Non-volatile metabolites in infusions of Gougunao green tea (Camellia sinensis) made with mechanical–manual hybrid versus fully mechanical fixation, negative-ion LC-MS

Gougunao is a regional green tea from Jiangxi, China, made with two rounds of fixation, the heating step that stops enzymatic browning, and rolling. Shoots from one harvest of cultivar Gougunao No. 2 were processed either fully by machine or by machine fixation followed by manual fixation, and the workflows also differ in temperature, duration and rolling time. Infusions of the finished teas were freeze-dried, extracted with methanol–acetonitrile and analysed by reverse-phase UHPLC-Orbitrap MS in negative-ion mode, with compounds putatively annotated against spectral libraries.

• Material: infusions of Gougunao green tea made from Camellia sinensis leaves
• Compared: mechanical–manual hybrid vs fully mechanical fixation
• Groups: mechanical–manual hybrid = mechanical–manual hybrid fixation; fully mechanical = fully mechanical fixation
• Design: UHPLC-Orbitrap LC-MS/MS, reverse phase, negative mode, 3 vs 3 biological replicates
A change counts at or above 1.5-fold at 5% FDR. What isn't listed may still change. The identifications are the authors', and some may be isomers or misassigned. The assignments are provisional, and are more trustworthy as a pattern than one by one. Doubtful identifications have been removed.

Of 48 compounds compared, 1 was higher and 1 lower in “mechanical–manual hybrid” than in “fully mechanical”.

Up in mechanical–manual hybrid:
compound,fold,same_direction_in
2-Oxoglutaric acid,1.7-fold,3/3

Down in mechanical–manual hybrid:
molecule,fold,same_direction_in
Galloyl-HHDP-glucose,1.6-fold,3/3

Two compounds changed, both modestly: 2-oxoglutaric acid, a Krebs-cycle intermediate, was higher in the hybrid-fixed tea, and a galloyl-HHDP-glucose ellagitannin was lower. Annotations are putative and were made from spectral library matches. Because the workflows differ in several settings at once, these changes cannot be assigned to a single processing factor.